## Cer 18:0;O2/20:0

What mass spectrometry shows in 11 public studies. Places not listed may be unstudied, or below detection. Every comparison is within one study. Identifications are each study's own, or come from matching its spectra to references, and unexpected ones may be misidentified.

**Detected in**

- blood serum (Homo sapiens): 2 studies
- colorectal tumor (Homo sapiens): 1 study
- blood plasma (Homo sapiens): 1 study
- saliva (Homo sapiens): 1 study
- urine (Homo sapiens): 1 study
- EO771 cells (Mus musculus): 1 study
- colon (Mus musculus): 1 study
- C2C12 cells (Mus musculus): 1 study
- brain (Mus musculus): 1 study
- liver (Mus musculus): 1 study
- hippocampus (Mus musculus): 1 study

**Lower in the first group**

- palmitoleic acid (5 µM, 2 days) vs DMSO [mouse EO771 breast cancer cells]: 2.7-fold (n=3)